**Metabolites in culture medium of human VK2/E6E7 vaginal epithelial cells exposed to live Lactobacillus crispatus**

VK2/E6E7 is an immortalized human vaginal epithelial cell line. Here the cells were grown in serum-free keratinocyte medium and exposed to live Lactobacillus crispatus for 24 hours, after which the medium was profiled. L. crispatus is a lactic acid-producing species typical of a healthy vaginal microbiome, so the medium holds products of both the bacteria and the host cells.

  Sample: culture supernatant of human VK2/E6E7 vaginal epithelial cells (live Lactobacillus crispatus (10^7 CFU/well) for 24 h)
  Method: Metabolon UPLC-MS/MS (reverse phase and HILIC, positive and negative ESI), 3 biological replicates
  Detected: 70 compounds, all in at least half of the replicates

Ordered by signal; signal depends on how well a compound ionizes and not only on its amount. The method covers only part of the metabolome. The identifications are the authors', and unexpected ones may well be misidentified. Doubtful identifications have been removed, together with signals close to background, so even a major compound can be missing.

rank,compound
1,Lactic acid
2,Succinic acid
3,Ornithine
4,Ketoleucine
5,5'-Methylthioadenosine
6,3-Methyl-2-oxobutanoic acid
7,Malic acid
8,Phenyllactic acid
9,Cytosine
10,ADMA or SDMA
11,N-Acetylglutamic acid
12,Cysteine-glutathione disulfide
13,N1-Acetylspermidine
14,Orotic acid
15,Imidazoleacetic acid
16,3-Hydroxyisovaleric acid
17,Fumaric acid
18,2-Hydroxyisocaproic acid
19,Mevalonolactone
20,N-Acetylalanine
21,Butyric acid or Isobutyric acid
22,MG 16:0
23,Ribulose or Xylulose
24,N-Formylmethionine
25,Thymine
26,4-Hydroxyphenyllactic acid
27,Mevalonic acid
28,N-Acetylaspartic acid
29,3-Methyl-2-oxovaleric acid
30,Imidazolelactic acid
31,Guanine
32,Guanidoacetic acid
33,2-Hydroxy-3-methylbutyric acid
34,3-Hydroxy-3-methylglutaric acid
35,Mannitol or Sorbitol
36,Deoxyuridine
37,Ribose
38,beta-Citrylglutamic acid
39,4-Acetamidobutanoic acid
40,Pyridoxamine
41,1-Methyladenine
42,Indolelactic acid
43,3-Hydroxyisobutyric acid
44,7-Methylguanine
45,Glycerophosphoglycerol
46,Phosphoenolpyruvic acid
47,3-Aminoisobutyric acid
48,4-Hydroxyphenylpyruvic acid
49,Pseudouridine
50,2'-O-Methylcytidine
51,Glycerol 3-phosphate
52,N-Lactoylleucine
53,N-Lactoylhistidine
54,Isovaleric acid
55,Ribose 1-phosphate
56,Galactonic acid
57,N-Lactoylvaline
58,Dihydroxyacetone phosphate
59,Inosine
60,Pantoic acid
61,Phe-Gly
62,Urea
63,5-Methyluridine
64,Phosphocreatine
65,N-Lactoyl-phenylalanine
66,NAD+
67,2'-O-Methyluridine
68,Indole-3-acetic acid
69,Nicotinamide riboside
70,Guanosine

Lactic acid leads the list, followed by succinic acid, and aromatic lactic acids such as phenyllactic, 4-hydroxyphenyllactic, indolelactic and imidazolelactic acid appear further down. These fit lactobacillary amino acid metabolism, so succinate and these acids probably come largely from the bacteria rather than the epithelial cells. Intracellular compounds such as NAD+ and phosphocreatine are present at low levels and may reflect some release from damaged cells.